== Serum metabolites of C57BL/6 mice fed a high-fat diet versus standard chow (HILIC LC-MS, positive ion mode) ==

For 12 weeks, male C57BL/6 mice received either a high-fat diet, used here as a model of nonalcoholic fatty liver disease, or standard chow. Their fasting serum was analysed by untargeted HILIC LC-MS in positive ion mode. The aim was to link serum metabolite changes to shifts in the gut microbiota and gut metabolites.

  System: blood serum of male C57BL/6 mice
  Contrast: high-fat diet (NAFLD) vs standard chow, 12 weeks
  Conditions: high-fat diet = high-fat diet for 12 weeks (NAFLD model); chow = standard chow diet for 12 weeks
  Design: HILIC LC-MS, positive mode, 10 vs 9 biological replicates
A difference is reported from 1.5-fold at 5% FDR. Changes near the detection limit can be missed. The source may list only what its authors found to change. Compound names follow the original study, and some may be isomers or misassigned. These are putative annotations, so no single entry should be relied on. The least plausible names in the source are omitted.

Of 20 compounds compared, 3 were higher and 5 lower in “high-fat diet” than in “chow”.

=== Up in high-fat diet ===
  Chenodeoxycholic acid; 3-fold
  LPC 18:1; 1.6-fold
  LPC 18:0; 1.5-fold

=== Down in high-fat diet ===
  Hippuric acid; 5.9-fold
  Ergothioneine; 4.8-fold
  Trigonelline; 4.7-fold
  Pipecolic acid; 2-fold
  3-Carboxypropyl trimethylammonium; 1.7-fold

Hippuric acid, ergothioneine and trigonelline are all markedly lower on the high-fat diet. These compounds come largely from plant-based food or its microbial breakdown, so their fall likely reflects the different diet composition. Chenodeoxycholic acid and two lysophosphatidylcholines are higher.